**Polar metabolites of human whole blood by HILIC LC-MS in negative ion mode**

Venous blood from one adult donor was drawn into heparin and immediately quenched in cold aqueous methanol. The extract was prepared three separate times, deproteinized by ultrafiltration and analysed by hydrophilic-interaction chromatography with high-resolution mass spectrometry in negative ion mode. Whole blood combines plasma with red cells, so it carries both circulating nutrients and metabolites held inside erythrocytes. The sample comes from a single person, so it shows one individual's blood rather than a population average.

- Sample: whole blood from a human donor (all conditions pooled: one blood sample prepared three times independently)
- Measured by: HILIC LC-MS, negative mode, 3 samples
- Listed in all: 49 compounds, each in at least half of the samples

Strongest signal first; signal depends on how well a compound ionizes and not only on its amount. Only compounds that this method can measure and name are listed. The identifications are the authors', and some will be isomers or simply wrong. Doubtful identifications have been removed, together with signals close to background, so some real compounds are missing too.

| rank | name |
| --- | --- |
| 1 | Diphosphoglyceric acid |
| 2 | Glutamine |
| 3 | Glucose |
| 4 | Uric acid |
| 5 | 1,5-Anhydroglucitol |
| 6 | Taurine |
| 7 | Leucine |
| 8 | Isoleucine |
| 9 | Glycochenodeoxycholic acid |
| 10 | Chenodeoxycholic acid |
| 11 | Valine |
| 12 | Citric acid |
| 13 | Indoxyl sulfate |
| 14 | Gluconic acid |
| 15 | UDP-glucose |
| 16 | Creatinine |
| 17 | Threonine |
| 18 | UDP-N-acetylglucosamine |
| 19 | Glucose 6-phosphate |
| 20 | Proline |
| 21 | Asparagine |
| 22 | Lysine |
| 23 | Aspartic acid |
| 24 | Methionine |
| 25 | 3-Phosphoglyceric acid |
| 26 | Fructose 6-phosphate |
| 27 | Glutaric acid |
| 28 | Malic acid |
| 29 | Serine |
| 30 | myo-Inositol |
| 31 | Uridine |
| 32 | Citramalic acid |
| 33 | Ornithine |
| 34 | UDP-glucuronic acid |
| 35 | 2-Oxoglutaric acid |
| 36 | 6-Phosphogluconic acid |
| 37 | GDP |
| 38 | Glycerol 2-phosphate |
| 39 | UTP |
| 40 | Glyceric acid |
| 41 | Sedoheptulose 7-phosphate |
| 42 | Pentose phosphate |
| 43 | Succinic acid |
| 44 | Xanthine |
| 45 | Glutamic acid |
| 46 | N-Acetylaspartic acid |
| 47 | UMP |
| 48 | Quinolinic acid |
| 49 | GMP |

2,3-Bisphosphoglycerate gives the strongest signal by a wide margin, which fits its role as the red-cell metabolite that tunes haemoglobin's affinity for oxygen. Red-cell glycolytic and nucleotide-sugar intermediates such as glucose 6-phosphate, 3-phosphoglycerate, UDP-glucose and UDP-N-acetylglucosamine are also detected, alongside plasma solutes like glucose, glutamine, uric acid and 1,5-anhydroglucitol. Signal intensity also depends on how well each compound ionizes, so the ranking is not a direct ordering of concentrations.